Wax ester composition after 4 h of hypoxia in early-log wild-type Euglena gracilis

Euglena gracilis converts its paramylon reserve into wax esters when oxygen becomes limiting. Wild-type Z strain cells grown for 2 days were made hypoxic by stopping culture agitation and sampled after 4 hours, then compared with aerated cells of the same age. Wax esters in the lipophilic fraction were measured by gas chromatography-mass spectrometry and are named by the total carbon number of their acid and alcohol chains.

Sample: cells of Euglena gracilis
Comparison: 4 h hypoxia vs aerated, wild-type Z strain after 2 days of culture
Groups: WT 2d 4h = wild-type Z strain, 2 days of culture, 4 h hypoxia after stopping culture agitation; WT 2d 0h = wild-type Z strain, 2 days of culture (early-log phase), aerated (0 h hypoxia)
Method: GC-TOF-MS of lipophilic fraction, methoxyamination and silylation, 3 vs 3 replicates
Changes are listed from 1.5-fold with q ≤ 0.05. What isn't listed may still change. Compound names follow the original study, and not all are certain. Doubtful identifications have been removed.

Of 12 compounds compared, 2 were higher and 2 lower in “WT 2d 4h” than in “WT 2d 0h”.

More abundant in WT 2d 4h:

| compound | fold change |
| --- | --- |
| WE 27:0 | 3x |
| WE 29:0 | 1.5x |

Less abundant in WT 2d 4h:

| molecule | fold change |
| --- | --- |
| WE 33:0 | 4.5x |
| WE 30:0 | 1.9x |

Odd-chain WE 27:0 and WE 29:0 rise while WE 33:0 and WE 30:0 fall. Levels are relative within each sample and total wax ester increases under hypoxia, so a falling relative level need not mean a falling amount.